**Lipids identified in mouse C2C12 myoblasts, control and SCD1- or SCD2-knockout**

Mouse C2C12 myoblasts, either unmodified or lacking stearoyl-CoA desaturase 1 (SCD1) or SCD2, were grown under standard culture conditions. Their cell pellets were extracted and profiled by reverse-phase LC-MS/MS lipidomics. SCD enzymes insert a double bond into saturated acyl-CoAs, mainly turning palmitate (16:0) and stearate (18:0) into palmitoleate (16:1) and oleate (18:1), which feed into membrane phospholipids, triglycerides and cholesteryl esters. The names listed come from control and knockout cells together.

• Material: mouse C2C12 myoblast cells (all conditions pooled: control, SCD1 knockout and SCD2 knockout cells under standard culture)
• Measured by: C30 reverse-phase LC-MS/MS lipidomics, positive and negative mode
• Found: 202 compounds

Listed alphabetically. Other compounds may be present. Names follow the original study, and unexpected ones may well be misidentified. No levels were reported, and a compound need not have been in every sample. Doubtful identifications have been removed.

• CAR 14:0
• CAR 16:0
• CAR 16:1
• CAR 18:0
• CAR 18:1
• CAR 18:2
• CE 18:1
• CE 18:2
• CE 20:4
• Cer 18:0;O2/16:0
• Cer 18:0;O2/18:0
• Cer 18:0;O2/20:0
• Cer 18:0;O2/22:0
• Cer 18:0;O2/24:0
• Cer 18:0;O2/24:1
• Cer 18:1;O2/14:0
• Cer 18:1;O2/18:0
• Cer 18:1;O2/20:0
• Cer 18:1;O2/23:0
• Cer 18:1;O2/24:0
• Cer 18:1;O2/24:1
• Cer 18:2;O2/16:0
• Cer 18:2;O2/24:1
• CL 16:1_18:0_18:1_18:1
• CL 16:1_18:1_18:1_18:2
• Coenzyme Q9
• DG 16:0_16:1
• DG 16:0_18:0
• DG 16:0_20:4
• DG 16:1_18:1
• DG 18:0_18:0
• DG 18:0_20:4
• DG 18:1_18:1
• DG 18:1_18:2
• DG 18:1_20:4
• GM3 18:1;O2/16:0
• GM3 18:1;O2/24:0
• GM3 18:1;O2/24:1
• Hex2Cer 18:1;O2/16:0
• Hex2Cer 18:1;O2/24:0
• Hex2Cer 18:1;O2/24:1
• HexCer 18:1;O2/16:0
• HexCer 18:1;O2/18:0
• HexCer 18:1;O2/22:0
• HexCer 18:1;O2/24:0
• HexCer 18:1;O2/24:1
• LPC 14:0
• LPC 16:1
• LPC 18:1
• LPC 18:2
• LPC 20:3
• LPC 20:4
• LPC 22:6
• LPC O-16:0
• LPE 16:0
• LPE 18:0
• LPE 18:1
• LPE 18:2
• LPE 20:4
• LPE 22:6
• LPI 18:0
• LPI 20:4
• NAE 18:1
• Palmitoylethanolamide
• PC 14:0_16:0
• PC 14:0_18:1
• PC 15:0_18:1
• PC 16:0_16:0
• PC 16:0_17:0
• PC 16:0_18:1
• PC 16:0_20:3
• PC 16:0_20:4
• PC 16:0_22:6
• PC 16:1_16:1
• PC 16:1_18:1
• PC 16:1_22:6
• PC 17:0_18:1
• PC 18:0_18:0
• PC 18:0_18:1
• PC 18:0_20:3
• PC 18:0_20:4
• PC 18:0_22:4
• PC 18:0_22:5
• PC 18:0_22:6
• PC 18:1_18:1
• PC 18:1_18:2
• PC 18:1_20:3
• PC 18:1_20:4
• PC 18:1_22:5
• PC 18:1_22:6
• PC O-16:0/22:5
• PC O-16:0/22:6
• PC O-16:0_16:1
• PC O-16:0_20:4
• PC O-16:1_16:0
• PC O-16:1_18:1
• PC O-18:0_20:4
• PC O-18:1/16:1
• PC O-18:1_18:2
• PC O-18:1_20:4
• PC O-18:2/18:0
• PC P-16:0/20:4
• PC P-18:0/18:1
• PE 16:0_16:0
• PE 16:0_18:0
• PE 16:0_18:1
• PE 16:0_20:4
• PE 16:0_22:6
• PE 16:1_18:0
• PE 16:1_18:1
• PE 16:1_20:4
• PE 18:0_18:1
• PE 18:0_20:3
• PE 18:0_20:4
• PE 18:0_22:4
• PE 18:0_22:5
• PE 18:0_22:6
• PE 18:1_18:1
• PE 18:1_18:2
• PE 18:1_20:3
• PE 18:1_20:4
• PE 18:1_22:6
• PE O-16:0_16:1
• PE O-16:0_20:4
• PE O-16:0_22:5
• PE O-18:0/20:4
• PE O-18:0_18:1
• PE O-18:0_18:2
• PE O-18:0_22:4
• PE O-18:0_22:5
• PE O-18:1_18:1
• PE P-16:0/16:0
• PE P-16:0/22:6
• PE P-16:0_16:1
• PE P-16:0_18:1
• PE P-16:0_18:2
• PE P-16:0_20:3
• PE P-16:0_20:4
• PE P-16:0_22:4
• PE P-18:0/16:0
• PE P-18:0/22:5
• PE P-18:0_20:3
• PE P-18:0_20:4
• PE P-18:0_22:4
• PE P-18:0_22:6
• PE P-18:1/18:1
• PE P-18:1_20:4
• PE P-18:1_22:6
• PG 16:0_18:1
• PG 16:1_18:1
• PG 18:0_18:1
• PG 18:1_18:1
• PG 18:1_18:2
• PI 16:0_18:1
• PI 16:0_18:2
• PI 16:0_20:3
• PI 16:0_20:4
• PI 18:0_18:2
• PI 18:0_20:3
• PI 18:0_20:4
• PI 18:0_22:5
• PI 18:0_22:6
• PI 18:1_18:1
• PI 18:1_20:3
• PI 18:1_20:4
• PS 16:0_18:1
• PS 18:0_18:1
• PS 18:0_18:2
• PS 18:0_20:3
• PS 18:0_20:4
• PS 18:0_22:5
• PS 18:0_22:6
• PS 18:1_18:1
• PS 18:1_20:4
• SM 18:1;O2/16:0
• SM 18:1;O2/18:0
• SM 18:1;O2/18:1
• SM 18:1;O2/20:0
• SM 18:1;O2/22:0
• SM 18:1;O2/22:1
• SM 18:1;O2/23:0
• SM 18:1;O2/23:1
• SM 18:1;O2/24:0
• SM 18:1;O2/24:1
• SPB 18:1;O2
• Stearoyl ethanolamide
• TG 14:0_16:0_16:0
• TG 14:0_16:0_16:1
• TG 16:0_16:0_16:1
• TG 16:0_16:0_18:0
• TG 16:0_16:1_16:1
• TG 16:0_16:1_18:2
• TG 16:0_18:0_18:0
• TG 16:0_18:1_18:2
• TG 16:0_18:1_20:4
• TG 16:1_16:1_18:1
• TG 16:1_18:1_18:1
• TG 16:1_18:1_18:2
• TG 18:0_18:0_18:1
• TG 18:0_18:1_18:1
• TG 18:1_18:1_18:2
• TG 18:1_18:1_20:1

The list covers the main membrane phospholipid classes (PC, PE, PI, PS, PG), including many ether-linked and plasmalogen PE species. It also includes sphingomyelins, ceramides, hexosylceramides and GM3 gangliosides, alongside storage lipids (triglycerides, cholesteryl esters) and acylcarnitines. Coenzyme Q9 is the predominant ubiquinone form in mouse cells.